== Muscle metabolites in Hezuo pigs after five days at -15 °C versus room temperature, negative-mode LC-MS ==

Hezuo pigs, a cold-adapted local breed from Gansu, China, were kept either at about 23 °C or in a climate chamber at about -15 °C with free access to feed and water. After five days, biceps femoris muscle was collected and profiled by untargeted reverse-phase liquid chromatography–mass spectrometry in negative ion mode. Cold stress drives heat production in muscle through shivering and increased fuel use.

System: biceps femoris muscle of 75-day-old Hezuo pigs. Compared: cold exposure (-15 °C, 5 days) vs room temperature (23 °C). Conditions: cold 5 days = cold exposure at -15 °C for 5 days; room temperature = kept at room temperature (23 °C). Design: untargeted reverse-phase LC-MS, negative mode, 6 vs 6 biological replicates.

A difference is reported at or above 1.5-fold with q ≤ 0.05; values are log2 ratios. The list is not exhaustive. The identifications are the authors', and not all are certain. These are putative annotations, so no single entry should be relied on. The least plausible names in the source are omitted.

Of 46 compounds compared, 1 was higher and 4 lower in “cold 5 days” than in “room temperature”.

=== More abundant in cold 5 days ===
Valine: +0.6, 6/6 agree

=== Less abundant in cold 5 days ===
PE P-18:0_20:4: -2.6, 6/6 agree
LPE 22:4: -1.4, 6/6 agree
Hippuric acid: -0.8, 6/6 agree
2-Oxobutanoic acid: -0.6, 6/6 agree

Valine is higher after cold exposure, while the plasmalogen PE P-18:0_20:4 and the lysophospholipid LPE 22:4 are lower. Hippuric acid, a gut-microbial and dietary product, is also lower, which may reflect changes in feed intake in the cold.